PG 17:1_18:1

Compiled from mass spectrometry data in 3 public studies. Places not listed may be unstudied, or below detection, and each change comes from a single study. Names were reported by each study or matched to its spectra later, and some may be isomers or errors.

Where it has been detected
- cultured cells (Escherichia coli); 1 study
- cultured cells (Pseudomonas aeruginosa); 1 study

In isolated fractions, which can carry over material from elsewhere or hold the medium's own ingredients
- flight muscle, mitochondria (Drosophila melanogaster); 1 study